**Palmitoyl-CoA**

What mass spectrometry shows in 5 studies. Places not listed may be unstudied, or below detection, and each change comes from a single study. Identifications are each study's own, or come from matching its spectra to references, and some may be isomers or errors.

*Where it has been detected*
- brain (Mus musculus) | 2 studies
- H1792 cells (Homo sapiens) | 1 study
- glioblastoma xenograft (Homo sapiens with Mus musculus) | 1 study
- liver (Mus musculus) | 1 study
- striatum (Mus musculus) | 1 study

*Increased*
- mid-brain segment including basal ganglia of C57BL/6 mice; postnatal day 56 vs postnatal day 21, vehicle-treated: 1.7× (n=6)